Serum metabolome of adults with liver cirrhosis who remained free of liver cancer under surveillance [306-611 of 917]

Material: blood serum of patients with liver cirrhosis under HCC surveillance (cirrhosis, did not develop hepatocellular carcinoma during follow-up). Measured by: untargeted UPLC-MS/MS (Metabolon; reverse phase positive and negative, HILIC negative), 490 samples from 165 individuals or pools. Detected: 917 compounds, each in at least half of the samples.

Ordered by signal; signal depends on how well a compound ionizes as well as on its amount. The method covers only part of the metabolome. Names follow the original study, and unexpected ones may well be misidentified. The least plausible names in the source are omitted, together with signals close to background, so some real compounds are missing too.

rank	compound	seen_in
306	N-Acetylputrescine	490/490
307	Indole-3-carboxaldehyde	489/490
308	Glycocholenic acid sulfate (tentative)	490/490
309	3beta,7alpha-Dihydroxy-5-cholestenoic acid	490/490
310	2,3-Dihydroxy-5-methylthio-4-pentenoic acid (tentative)	490/490
311	LPE 18:0	490/490
312	Sulfolithocholylglycine (tentative)	490/490
313	Dehydroepiandrosterone sulfate	490/490
314	Dihydrouridine	490/490
315	Phosphate	490/490
316	CAR 10:0;OH	490/490
317	gamma-Glu-Gly	490/490
318	LPI 18:2 (tentative)	490/490
319	PE P-18:0/18:1	490/490
320	2-Hydroxydecanoic acid	490/490
321	Fumaric acid	489/490
322	4-Pyridoxic acid	490/490
323	Ascorbic acid 2-sulfate	490/490
324	4-Acetamidobutanoic acid	490/490
325	Nonanoic acid	490/490
326	Fibrinopeptide A (2-15) (tentative)	414/490
327	Salicylic acid	490/490
328	CAR 11:1	490/490
329	SM 32:2;O2 (tentative)	490/490
330	3-Hydroxypyridine sulfate	487/490
331	PC 14:0_20:4 (tentative)	488/490
332	N-Acetylaspartic acid	484/490
333	gamma-Glu-Lys	490/490
334	Isocitric acid	488/490
335	3-Methylhistidine	490/490
336	PI 16:0_20:4 (tentative)	488/490
337	16alpha-Hydroxy-DHEA 3-sulfate	490/490
338	SM 18:2;O2/18:1 (tentative)	490/490
339	Androstenediol disulfate	488/490
340	LPC P-16:0 (tentative)	490/490
341	Methylmalonic acid	418/490
342	Glycoursodeoxycholic acid sulfate	483/490
343	2-Keto-3-deoxygluconic acid	486/490
344	2-Oxoarginine (tentative)	490/490
345	3-Hydroxystachydrine (tentative)	336/490
346	FA 12:2 (tentative)	490/490
347	1,2,3-Benzenetriol sulfate	487/490
348	FA 20:1;DC (tentative)	489/490
349	Taurochenodeoxycholic acid 3-sulfate	480/490
350	LPI 18:1	489/490
351	3-Methylxanthine	482/490
352	2-Hydroxynervonic acid (tentative)	471/490
353	13-HODE or 9-HODE	485/490
354	Octadecadienedioic acid (tentative)	469/490
355	gamma-Glu-Thr	490/490
356	PE P-16:0/18:1 (tentative)	488/490
357	Sarcosine	489/490
358	N-Acetylthreonine	490/490
359	SM 18:0;O2/14:0 (tentative)	490/490
360	Phenyllactic acid	490/490
361	CAR 26:0 (tentative)	490/490
362	SM 43:1;O2 (tentative)	485/490
363	Tauroursodeoxycholic acid	475/490
364	LPE 16:0	490/490
365	3beta-Hydroxy-5-cholestenoic acid	490/490
366	Citraconic acid or Glutaconic acid	485/490
367	Cer 38:1;O2 (tentative)	475/490
368	Methionine sulfone	490/490
369	N1-Acetylspermidine or N8-Acetylspermidine	490/490
370	3-Hydroxyisovalerylcarnitine	490/490
371	Hydroxy-CMPF (tentative)	490/490
372	N-Acetylglucosamine or N-Acetylgalactosamine	490/490
373	Urocanic acid	490/490
374	Allantoin	490/490
375	Caproic acid	490/490
376	Oleoylcholine	487/490
377	Indole-3-acetic acid	490/490
378	Cer 18:2;O2/22:0 (tentative)	484/490
379	Guaiacol sulfate	488/490
380	beta-Cryptoxanthin	484/490
381	PE P-16:0/18:2 (tentative)	490/490
382	PE 16:0_22:6 (tentative)	490/490
383	PE 18:1_20:4 (tentative)	425/490
384	Orotic acid	490/490
385	Ursodeoxycholic acid	471/490
386	Ergothioneine	490/490
387	9-Hydroxystearic acid	434/490
388	Cholesterol sulfate	490/490
389	SM 18:1;O2/16:0;O (tentative)	490/490
390	1-Ribosylimidazoleacetic acid (tentative)	490/490
391	Pyridoxal	480/490
392	gamma-Glu-Val	474/490
393	gamma-Glu-Met	490/490
394	Glycerophosphoethanolamine	490/490
395	Butyric acid or Isobutyric acid	490/490
396	N-Formylmethionine	490/490
397	LPI 16:0	490/490
398	Phenylacetylcarnitine	488/490
399	FA 22:2	490/490
400	Formiminoglutamic acid	489/490
401	cis-3,4-Methyleneheptanoic acid	490/490
402	Isovaleric acid	490/490
403	5-Hydroxylysine	490/490
404	HexCer 18:1;O2/24:1;OH (tentative)	487/490
405	Stearoylcholine (tentative)	486/490
406	Argininic acid (tentative)	490/490
407	Imidazolepropionic acid	490/490
408	LPC 18:3 (tentative)	490/490
409	Hydroxytrimethyllysine (tentative)	482/490
410	3-Hydroxymyristic acid	490/490
411	Arabitol or Xylitol	490/490
412	PC P-16:0/16:1 (tentative)	490/490
413	2-Pyrrolidinone	486/490
414	3-Amino-2-piperidone	490/490
415	3-Methylcatechol sulfate	483/490
416	4-Allylphenol sulfate	490/490
417	3-Hydroxyisovaleric acid	490/490
418	Galactonic acid	476/490
419	S1P	490/490
420	5-Methylthioribose (tentative)	490/490
421	gamma-Glu-Cit (tentative)	490/490
422	16-Hydroxyhexadecanoic acid	488/490
423	Hydroxyasparagine (tentative)	490/490
424	4-Guanidinobutanoic acid	490/490
425	3-Hydroxydecanoic acid	490/490
426	3-Ureidopropionic acid	490/490
427	N-Acetylcarnosine	489/490
428	Paraxanthine	415/490
429	Taurocholenate sulfate (tentative)	490/490
430	3-Hydroxydodecanoic acid	489/490
431	Octadecanedioic acid	484/490
432	5-Acetylamino-6-amino-3-methyluracil	475/490
433	LPE 18:0 (tentative)	473/490
434	CAR 26:1 (tentative)	490/490
435	Eicosanedioic acid	470/490
436	Cer 18:1;O2/18:0 (tentative)	458/490
437	Hexadecanedioic acid	486/490
438	DG 18:2_18:2 (tentative)	460/490
439	Cholic acid	490/490
440	4-Hydroxyphenylpyruvic acid	490/490
441	Stearidonic acid	483/490
442	CAR 18:3 (tentative)	490/490
443	Isoursodeoxycholic acid	464/490
444	S-Allylcysteine	467/490
445	N2-Acetyl-N6,N6-dimethyllysine	489/490
446	Arachidonoylcholine	485/490
447	HexCer 18:2;O2/22:0 (tentative)	490/490
448	FA 22:3	445/490
449	Taurolithocholic acid 3-sulfate	464/490
450	Tridecenedioic acid (tentative)	490/490
451	3-Methoxycatechol sulfate	486/490
452	Pregnenetriol disulfate (tentative)	490/490
453	CAR 24:0 (tentative)	489/490
454	Glycohyocholic acid	481/490
455	5'-Methylthioadenosine	490/490
456	LPA 20:4	487/490
457	Biliverdin	490/490
458	Cystathionine	487/490
459	Ectoine	490/490
460	MG 16:1 (tentative)	483/490
461	Glutaric acid	490/490
462	1,7-Dimethyluric acid	482/490
463	Pregnenediol sulfate (tentative)	490/490
464	gamma-Glu-Leu	490/490
465	CAR 18:1;DC (tentative)	488/490
466	MG 20:4	488/490
467	gamma-Glu-Ser	488/490
468	LPA 18:2 (tentative)	489/490
469	Glycodeoxycholic acid	254/490
470	CAR 20:4	490/490
471	Oleoyl ethanolamide	490/490
472	3-Hydroxy-2-ethylpropionic acid	489/490
473	CAR 6:0;DC	490/490
474	Deoxycholic acid glucuronide	490/490
475	Phosphocholine	490/490
476	2-Oxooctanoic acid	490/490
477	Palmitoylethanolamide	490/490
478	PE 18:0_22:6 (tentative)	476/490
479	Nicotinamide	490/490
480	gamma-Glu-His	490/490
481	Cer 18:0;O2/16:0	490/490
482	Cysteinylglycine disulfide	486/490
483	Serotonin	459/490
484	4-Vinylcatechol sulfate	467/490
485	2'-O-Methylcytidine	478/490
486	2-Hydroxy-4-(methylthio)butanoic acid	490/490
487	CAR 6:0;OH	490/490
488	2-Aminoheptanoic acid	489/490
489	Methyl 4-hydroxybenzoate sulfate	474/490
490	3-Methylglutarylcarnitine	482/490
491	gamma-Glu-Phe	490/490
492	CAR 20:1 (tentative)	490/490
493	CAR 20:3 (tentative)	490/490
494	N-Acetylneuraminic acid	490/490
495	4-Ethylcatechol sulfate	468/490
496	Tiglylcarnitine	488/490
497	DG 18:2_20:4 (tentative)	455/490
498	DG 18:1_20:4 (tentative)	412/490
499	LacCer 18:1;O2/22:0 (tentative)	490/490
500	Perfluorooctanesulfonic acid	489/490
501	Quinolinic acid	485/490
502	O-Sulfotyrosine	490/490
503	Anthranilic acid	489/490
504	HexCer 18:1;O2/18:0	488/490
505	LPG 18:1 (tentative)	437/490
506	3-Methoxytyrosine	490/490
507	3-Methylglutaconic acid	490/490
508	Acesulfame	261/490
509	3-Hydroxyoctanoic acid	490/490
510	CAR 20:2 (tentative)	489/490
511	Erythritol	490/490
512	SM 31:1;O2 (tentative)	490/490
513	FA 16:1;DC (tentative)	490/490
514	Dimethyl sulfone	488/490
515	N5-Acetylornithine	490/490
516	CAR 18:0;DC (tentative)	490/490
517	N-Acetyl-2-aminooctanoic acid (tentative)	490/490
518	Benzoic acid	490/490
519	Cer 40:2;O2 (tentative)	462/490
520	Glycochenodeoxycholic acid glucuronide	490/490
521	Picolinic acid	489/490
522	Glycomuricholic acid (tentative)	349/490
523	Cysteine-glutathione disulfide	435/490
524	1-Methylinosine	488/490
525	Tartronic acid	489/490
526	4-Hydroxyhippuric acid	490/490
527	Acetoacetic acid	446/490
528	Pro-Gly	483/490
529	N4-Acetylcytidine	490/490
530	N2,N2-Dimethylguanosine	490/490
531	3-Hydroxyhexanoic acid	490/490
532	Dihydrocaffeic acid sulfate	403/490
533	LPE P-18:0 (tentative)	490/490
534	Succinylcarnitine	486/490
535	Inosine	488/490
536	Dihydroorotic acid	489/490
537	Kynurenic acid	490/490
538	2,3-Dihydroxyisovaleric acid	481/490
539	5-Acetylamino-6-formylamino-3-methyluracil	460/490
540	Tetradecanedioic acid	487/490
541	3-Hydroxybutyrylglycine (tentative)	469/490
542	2-Hydroxyisocaproic acid	483/490
543	Taurohyocholic acid (tentative)	367/490
544	6-Hydroxyindole sulfate	484/490
545	Pregnenetriol sulfate (tentative)	490/490
546	Gly-Val	472/490
547	CAR 8:0;DC	465/490
548	2-Hydroxy-3-methylpentanoic acid	490/490
549	4-Ethylphenyl sulfate	487/490
550	Menthol glucuronide	476/490
551	Pentonic acid (tentative)	481/490
552	trans-3,4-Methyleneheptanoic acid	457/490
553	N-Palmitoyl serine	430/490
554	MG 14:0	472/490
555	Androsterone sulfate	457/490
556	Tauromuricholic acid	354/490
557	5-Methyluridine	490/490
558	epsilon-(gamma-Glutamyl)lysine	481/490
559	Imidazoleacetic acid	438/490
560	PC 16:1_18:3 (tentative)	482/490
561	Indole-3-propionic acid	375/490
562	2-Hydroxyoctanoic acid	490/490
563	DG 18:1_18:1 (tentative)	387/490
564	CAR 17:0 (tentative)	490/490
565	N2-Acetyl-N6-methyllysine	483/490
566	Glutamic acid 5-methyl ester	468/490
567	Levulinoylcarnitine	428/490
568	Oxindolylalanine	489/490
569	2-Oxobutanoic acid	386/490
570	SM 38:3;O2 (tentative)	485/490
571	2-Hydroxyphenylacetic acid	441/490
572	Decadienedioic acid (tentative)	453/490
573	LPE P-16:0 (tentative)	490/490
574	N-Methylhydroxyproline (tentative)	435/490
575	Glycodeoxycholic acid 3-sulfate	265/490
576	3-Hydroxyadipic acid	439/490
577	Heme	461/490
578	N-Acetylmethionine	490/490
579	2-Aminophenol sulfate	487/490
580	7-Methylxanthine	431/490
581	Dihydrothymine	490/490
582	Fibrinopeptide B (1-9) (tentative)	489/490
583	FA 10:1	471/490
584	4-Hydroxyphenylacetoylcarnitine	484/490
585	Guanidoacetic acid	490/490
586	N-Acetyl-1-methylhistidine (tentative)	483/490
587	N-Acetylglutamic acid	490/490
588	SM 33:2;O2 (tentative)	485/490
589	LPG 18:2 (tentative)	490/490
590	N-Palmitoylglycine	490/490
591	2-Methylcitric acid or Homocitric acid	489/490
592	Methylsuccinic acid	489/490
593	PE 18:2_18:2 (tentative)	429/490
594	Dodecanedioic acid	490/490
595	Phosphoethanolamine	472/490
596	Cortisol	487/490
597	Cyclo(Leu-Pro)	476/490
598	Dimethylguanidino valeric acid (tentative)	389/490
599	Cer 18:2;O2/16:0 (tentative)	475/490
600	2-Furoylglycine	445/490
601	S-Methylcysteine	490/490
602	Docosanedioic acid	481/490
603	5-Hydroxy-2-methylpyridine sulfate	367/490
604	1-Methylxanthine	295/490
605	Pregnenolone sulfate	487/490
606	gamma-Glu-Ile (tentative)	490/490
607	N-Oleoyl serine	490/490
608	Perfluorohexanesulfonic acid	482/490
609	2-Hydroxybehenic acid	479/490
610	Galactosylhydroxylysine	487/490
611	S-Sulfocysteine	490/490